# Effect of metformin on polar cationic plasma metabolites in mice with experimental autoimmune myocarditis, day 14

Male BALB/c mice were immunized with a cardiac myosin peptide in complete Freund's adjuvant to induce autoimmune myocarditis. From the first immunization they received either metformin (200 mg/kg) or water by oral gavage three times a week, and plasma was collected on day 14. Metformin is a biguanide that lowers hepatic glucose output, partly by inhibiting mitochondrial complex I, and it has reported anti-inflammatory effects.

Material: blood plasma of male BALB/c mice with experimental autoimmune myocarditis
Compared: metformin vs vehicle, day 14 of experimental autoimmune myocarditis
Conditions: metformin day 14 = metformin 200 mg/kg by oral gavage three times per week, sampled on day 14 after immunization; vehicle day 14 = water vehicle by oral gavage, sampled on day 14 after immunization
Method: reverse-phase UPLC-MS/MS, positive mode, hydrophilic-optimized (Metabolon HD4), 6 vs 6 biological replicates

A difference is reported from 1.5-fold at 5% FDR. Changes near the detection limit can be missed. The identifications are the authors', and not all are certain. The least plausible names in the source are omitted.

Of 212 compounds tested, 4 were higher and 6 lower in “metformin day 14” than in “vehicle day 14”.

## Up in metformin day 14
name	factor	same direction in
N,N-Dimethylalanine	2.5×	6/6
Serotonin	1.9×	5/5
1-Methylnicotinamide	1.8×	6/6

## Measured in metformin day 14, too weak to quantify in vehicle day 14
compound	replicates detected
Metformin	6/6

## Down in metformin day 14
metabolite	factor	same direction in
gamma-Glutamyl-2-aminobutyric acid	3.1×	6/6
Formiminoglutamic acid	2.5×	6/6
3-Ureidopropionic acid	1.8×	6/6
gamma-Glu-Val	1.7×	6/6
gamma-Glu-Met	1.6×	6/6
gamma-Glu-Leu	1.5×	6/6

The drug itself is detected only in the treated mice, which confirms dosing. Several gamma-glutamyl amino acids (with valine, methionine and leucine) and gamma-glutamyl-2-aminobutyrate are lower with metformin, whereas 1-methylnicotinamide and serotonin are higher.